Intestinal contents metabolites in rats with nitroglycerin-induced migraine compared with untreated controls

Male Sprague-Dawley rats were given nitroglycerin to model migraine, and their intestinal contents were compared with those of untreated rats by untargeted reversed-phase LC-MS in positive ion mode. Nitroglycerin releases nitric oxide, which dilates cranial vessels and sensitizes trigeminal pain pathways, so repeated dosing in rodents is a standard way to mimic migraine attacks. The study looked at gut contents as one arm of the brain-gut axis.

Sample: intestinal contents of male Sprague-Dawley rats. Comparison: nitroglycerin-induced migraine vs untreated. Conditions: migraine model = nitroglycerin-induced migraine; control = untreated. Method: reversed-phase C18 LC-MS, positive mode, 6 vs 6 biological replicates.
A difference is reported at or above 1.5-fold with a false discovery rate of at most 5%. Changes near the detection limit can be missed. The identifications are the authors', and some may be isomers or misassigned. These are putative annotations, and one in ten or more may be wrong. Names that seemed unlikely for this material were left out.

Of 57 compounds tested, 2 were higher and none lower in “migraine model” than in “control”.

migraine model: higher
- Thiamine: 6.2-fold, 6/6 agree
- LPC 17:0: 2.9-fold, 6/6 agree

Thiamine and the odd-chain lysophosphatidylcholine LPC 17:0 are both higher in the intestinal contents of nitroglycerin-treated rats. Gut contents reflect diet and microbial activity as well as host secretion, so shifts here need not originate in host tissues.